== Heart lipids after four weeks of swimming versus sedentary mice, negative-ion LC-MS ==

C57BL/6J mice either swam for four weeks or stayed sedentary, and their hearts were profiled by reverse-phase LC-MS lipidomics in negative ion mode. Endurance swimming causes physiological (adaptive) cardiac hypertrophy in mice. The study links this growth to increased cytosolic NADPH from the pentose phosphate pathway, whose rate-limiting enzyme is glucose-6-phosphate dehydrogenase (G6PD).

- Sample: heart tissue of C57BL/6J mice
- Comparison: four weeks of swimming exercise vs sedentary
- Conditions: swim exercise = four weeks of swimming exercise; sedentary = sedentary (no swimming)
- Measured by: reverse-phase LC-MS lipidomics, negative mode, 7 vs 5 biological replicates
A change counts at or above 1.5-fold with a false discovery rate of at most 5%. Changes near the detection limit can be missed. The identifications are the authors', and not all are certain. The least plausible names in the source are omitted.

Of 125 compounds compared, 9 were higher and 4 lower in “swim exercise” than in “sedentary”.

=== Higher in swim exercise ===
metabolite,fold change,same direction in,q
PC O-16:0_18:2,2.5x,7/7,4e-06
PE 18:1_18:2,2x,7/7,0.0002
FA 20:5,1.9x,6/7,0.04
PG 16:0_18:2,1.8x,7/7,0.0003
PE 16:0_18:2,1.7x,7/7,0.0003
PE 18:0_18:2,1.6x,7/7,0.0007
PC 18:2_18:2,1.6x,7/7,0.001
PC 18:1_18:2,1.5x,7/7,0.0007
PG 18:1_18:2,1.5x,7/7,0.02

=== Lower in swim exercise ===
compound,fold change,same direction in,q
LPC 22:6,1.8x,7/7,0.002
PI 18:0_22:6,1.7x,7/7,0.0002
PI 18:0_22:5,1.7x,7/7,0.001
FA 22:4,1.6x,7/7,0.008

Species carrying linoleic acid (18:2) are higher in exercised hearts across several classes: PE, PC, PG and an ether PC. Lower species carry very-long polyunsaturated chains instead: PI with 22:6 or 22:5, LPC 22:6 and free 22:4. Together these point to a shift in membrane acyl-chain composition rather than a change in one lipid class.